== N-Acetylarginine ==

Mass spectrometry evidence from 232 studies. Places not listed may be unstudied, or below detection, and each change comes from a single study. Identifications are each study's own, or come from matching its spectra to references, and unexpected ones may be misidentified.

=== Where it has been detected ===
• feces (Mus musculus) | 23 studies
• feces (Homo sapiens) | 21 studies
• blood plasma (Homo sapiens) | 19 studies
• blood serum (Mus musculus) | 15 studies
• blood serum (Homo sapiens) | 14 studies
• urine (Homo sapiens) | 12 studies
• liver (Mus musculus) | 11 studies
• blood (Homo sapiens) | 7 studies
• saliva (Homo sapiens) | 5 studies
• cecal contents (Mus musculus) | 5 studies
• brain (Mus musculus) | 5 studies
• blood serum (Rattus norvegicus) | 5 studies
• blood plasma (Mus musculus) | 4 studies
• colon contents (Mus musculus) | 4 studies
• cecal contents (Gallus gallus) | 3 studies
• red blood cells (Homo sapiens) | 3 studies
• cultured cells (Schizosaccharomyces pombe) | 3 studies
• blood serum (Sus scrofa) | 3 studies
• head (Drosophila melanogaster) | 2 studies
• HEK293 cells (Homo sapiens) | 2 studies
• breast milk (Homo sapiens) | 2 studies
• heart (Mus musculus) | 2 studies
• intestinal contents (Mus musculus) | 2 studies
• gastrocnemius muscle (Mus musculus) | 2 studies
• cerebral cortex (Mus musculus) | 2 studies
• quadriceps muscle (Mus musculus) | 2 studies
• grain (Oryza sativa) | 2 studies
• feces (Rattus norvegicus) | 2 studies
• liver (Rattus norvegicus) | 2 studies
• cecal content (Rattus norvegicus) | 2 studies
• salivary gland (Aedes aegypti) | 1 study
• leaf (Amaranthus caudatus) | 1 study
• seed (Amaranthus caudatus) | 1 study
• leaf (Amaranthus cruentus) | 1 study
• seed (Amaranthus cruentus) | 1 study
• leaf (Amaranthus hypochondriacus) | 1 study
• seed (Amaranthus hypochondriacus) | 1 study
• abdomen (Apis mellifera) | 1 study
• blood serum (Bos taurus) | 1 study
• feces (Bos taurus) | 1 study
• jejunal contents (Bos taurus) | 1 study
• rumen fluid (Bos taurus) | 1 study
• root (Cucurbita pepo) | 1 study
• hindgut (Cyprinus carpio) | 1 study
• hindgut (Cyprinus carpio with Aeromonas hydrophila) | 1 study
• intestinal contents (Cyprinus carpio) | 1 study
• whole body (Drosophila melanogaster) | 1 study
• feces (Felis catus) | 1 study
• blood serum (Gallus gallus) | 1 study
• cecum (Gallus gallus) | 1 study
• liver (Homo sapiens) | 1 study
• HepG2 cells (Homo sapiens) | 1 study
• colostrum (Homo sapiens) | 1 study
• HK-2 cells (Homo sapiens) | 1 study
• AGS cells (Homo sapiens) | 1 study
• cerebrospinal fluid (Homo sapiens) | 1 study
• synovial fluid (Homo sapiens) | 1 study
• tear fluid (Homo sapiens) | 1 study
• kidney (Homo sapiens) | 1 study
• sputum (Homo sapiens) | 1 study
• Ramos cells (Homo sapiens) | 1 study
• PC-3M cells (Homo sapiens) | 1 study
• skin (Homo sapiens) | 1 study
• patient-derived xenograft tumor (Homo sapiens with Mus musculus) | 1 study
• breast tumor (Homo sapiens) | 1 study
• meconium (Homo sapiens) | 1 study
• blood plasma (Homo sapiens with Trypanosoma brucei) | 1 study
• MCF-7 cells (Homo sapiens) | 1 study
• MDA-MB-231 cells (Homo sapiens) | 1 study
• glioblastoma xenograft (Homo sapiens with Mus musculus) | 1 study
• pancreas (Homo sapiens) | 1 study
• Panc 10.05 cells (Homo sapiens) | 1 study
• ISE6 cells (Ixodes scapularis) | 1 study
• ISE6 cells (Ixodes scapularis with Anaplasma phagocytophilum) | 1 study
• ISE6 cells (Ixodes scapularis with Borrelia burgdorferi) | 1 study
• ISE6 cells (Ixodes scapularis with Rickettsia buchneri) | 1 study
• anterior insular cortex (Macaca fascicularis) | 1 study
• parietal cortex (Macaca fascicularis) | 1 study
• primary visual cortex (Macaca fascicularis) | 1 study
• seed (Medicago truncatula) | 1 study
• feces (Mus musculus with Romboutsia ilealis) | 1 study
• MPC-5 cells (Mus musculus) | 1 study
• heart left ventricle (Mus musculus) | 1 study
• feces (Mus musculus with Rhizopus microsporus) | 1 study
• hepatocellular carcinoma (Mus musculus) | 1 study
• medial prefrontal cortex (Mus musculus) | 1 study
• intestine (Mus musculus) | 1 study
• CD4+ T cells (Mus musculus) | 1 study
• colon (Mus musculus) | 1 study
• colonic contents (Mus musculus) | 1 study
• NIH-3T3 cells (Mus musculus) | 1 study
• lens fiber cells (Mus musculus) | 1 study
• skeletal muscle (Mus musculus) | 1 study
• visceral white adipose tissue (Mus musculus) | 1 study
• prostate (Mus musculus) | 1 study
• placenta (Mus musculus) | 1 study
• fetal serum (Mus musculus) | 1 study
• embryonic fibroblasts (Mus musculus) | 1 study
• striatum (Mus musculus) | 1 study
• hippocampus (Mus musculus) | 1 study
• longissimus dorsi muscle (Oryctolagus cuniculus) | 1 study
• rumen fluid (Ovis aries) | 1 study
• feces (Ovis aries) | 1 study
• longissimus dorsi muscle (Ovis aries) | 1 study
• feces (Panthera tigris altaica) | 1 study
• colon (Rattus norvegicus) | 1 study
• trigeminal nucleus caudalis (Rattus norvegicus) | 1 study
• urine (Rattus norvegicus) | 1 study
• blood plasma (Rattus norvegicus) | 1 study
• feces (Rhinolophus ferrumequinum) | 1 study
• cultured cells (Saccharomyces cerevisiae) | 1 study
• midgut (Sesamia inferens) | 1 study
• intestinal contents (Siniperca chuatsi) | 1 study
• cultured cells (Staphylococcus aureus) | 1 study
• cultured cells (Streptomyces virginiae) | 1 study
• blood plasma (Sus scrofa) | 1 study
• feces (Sus scrofa) | 1 study
• cecal content (Sus scrofa) | 1 study
• cervix (Sus scrofa) | 1 study
• endometrium (Sus scrofa) | 1 study
• heart (Sus scrofa) | 1 study
• feces (Taeniopygia guttata) | 1 study
• leaf (Vitis vinifera) | 1 study
• compost (microbial community) | 1 study
• supragingival dental plaque (microbial community with Homo sapiens) | 1 study

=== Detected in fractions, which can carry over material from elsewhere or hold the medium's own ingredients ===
• cultured cells, culture medium (Enterococcus faecalis) | 1 study
• gastric cancer organoids, culture medium (Homo sapiens) | 1 study
• HCE-T cells, culture medium (Homo sapiens) | 1 study
• red blood cells, erythrocytes (Homo sapiens) | 1 study
• cultured cells, culture medium (Klebsiella aerogenes) | 1 study
• cultured cells, culture medium (Morganella morganii) | 1 study
• MSIE cells, culture medium (Mus musculus) | 1 study
• cultured cells, culture medium (Proteus mirabilis) | 1 study
• cultured cells, culture medium (Providencia stuartii) | 1 study
• cultured cells, culture medium (Staphylococcus aureus) | 1 study
• cultured cells, culture medium (Streptomyces sp. HU2014) | 1 study

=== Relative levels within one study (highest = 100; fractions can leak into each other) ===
• Homo sapiens: blood plasma 100, blood 54, red blood cells 34

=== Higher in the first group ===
• elderly vs young adults, in whole blood of human donors: 2.1-fold (n=15)
• elderly vs young adults, in blood plasma from human donors: 2-fold (n=15)
• diabetic kidney disease vs controls, in fasting blood serum from adults: 3.1-fold (n=8)
• 15 min nitrogen starvation vs before starvation, in wild-type Schizosaccharomyces pombe 972 h- cells grown in EMM2 medium: 2-fold (n=3)
• 30 min nitrogen starvation vs before starvation, in wild-type Schizosaccharomyces pombe 972 h- cells grown in EMM2 medium: 4.5-fold (n=3)
• 60 min nitrogen starvation vs before starvation, in wild-type Schizosaccharomyces pombe 972 h- cells grown in EMM2 medium: 4.4-fold (n=3)
• antibiotic treatment vs untreated, in feces of female C57BL/6J mice: 2.3-fold (n=8)
• fumin mutant vs iso31 control, in heads of mixed-sex adult Drosophila melanogaster on the iso31 background: 1.9-fold (n=5)
• redeye mutant vs iso31 control, in heads of mixed-sex adult Drosophila melanogaster on the iso31 background: 3.4-fold (n=5)
• ccRCC tumour vs adjacent normal kidney, in surgically resected human kidney tissue from clear cell renal cell carcinoma patients: 2.2-fold (n=11)
• modified 30% cellulose fiber diet vs regular diet, in liver of young male C57BL/6J mice: 3.2-fold (n=5)
• tetracycline vs saline, in liver of male ICR mice: 1.9-fold (n=7)
• low-dose etomidate vs control, in right hepatic lobe of mice: 1.8-fold (n=5)
• high-dose etomidate vs control, in right hepatic lobe of mice: 2.1-fold (n=5)
• high altitude (4250 m) vs low altitude (2960 m) population, in liver of adult male wild toad-headed lizards (Phrynocephalus vlangalii): 4.2-fold (n=10)
• postnatal day 56 vs postnatal day 21, vehicle-treated, in liver of C57BL/6 mice: 2.3-fold (n=6)
• KMT9α siRNA knockdown vs control siRNA (72 h), in human PC-3M prostate cancer cells: 2.1-fold (n=6)
• 200 mM NaCl vs water (1 day), in roots of Cucurbita pepo cv. Xinhu 105 seedlings: 3.4-fold (n=3)
• acute wound edge day 7 vs day 1, in skin biopsies from the lower leg of older human adults: 2.3-fold (n=13)

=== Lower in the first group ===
• acute GVHD onset vs no GVHD (day 90), allogeneic stem cell transplant recipients, in human EDTA blood plasma from adults in HLA-identical sibling stem cell transplant pairs: 1.6-fold (n=26)
• high-fat diet vs standard diet, wild type, in blood serum of adult male C57BL/6J mice: 2.7-fold (n=4)
• high-fat diet vs standard diet, NQO1 transgenic, in blood serum of adult male C57BL/6J mice: 2.4-fold (n=5)
• 8 h time-restricted feeding (fasted overnight) vs ad libitum feeding (not fasted), in blood serum of 87-week-old female C57BL/6J mice: 1.5-fold (n=7)
• confrontation culture with fungal pathogen vs KH13 grown alone, in mycelium of Streptomyces strain KH13 (Streptomyces virginiae) scraped from CPDA plates: 2.8-fold (n=3)
• high-fat diet vs control diet, in feces of mice: 3.5-fold (n=3)
• black rice varieties vs brown rice varieties, in mature unmilled grains of Asian rice (Oryza sativa) varieties: 2.6-fold (n=4)
• cultivar Hopi Red Dye vs Golden Giant, in leaves of 2-month-old greenhouse-grown Amaranthus cruentus plants: 4.4-fold (n=3)
• esca scorched leaves vs healthy vines, in leaves of field-grown Vitis vinifera 'Malvasia Fina' vines: 2.6-fold (n=6)
• esca scorched vs chlorotic leaves, in leaves of field-grown Vitis vinifera 'Malvasia Fina' vines: 2.6-fold (n=6)
• high-fat diet vs control diet, in liver of mice: 2.3-fold (n=3)
• cultivar Hopi Red Dye vs Golden Giant, in mature grains of Amaranthus cruentus: 7.6-fold (n=3)
• acute wound edge day 1 vs unwounded skin, in skin biopsies from the lower leg of older human adults: 3.2-fold (n=13)
• chronic kidney disease vs healthy, in human urine: 1.9-fold (n=9)

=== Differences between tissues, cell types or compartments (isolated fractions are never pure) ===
• plasma vs whole blood, in Homo sapiens: 2.4-fold higher (n=4)
• red blood cells vs plasma, after 10 h fasting, in Homo sapiens: 3.2-fold lower (n=4)
• red blood cells vs plasma, in Homo sapiens: 3.3-fold lower (n=3)
• red blood cell fraction vs plasma, in Homo sapiens: 2.9-fold lower (n=4)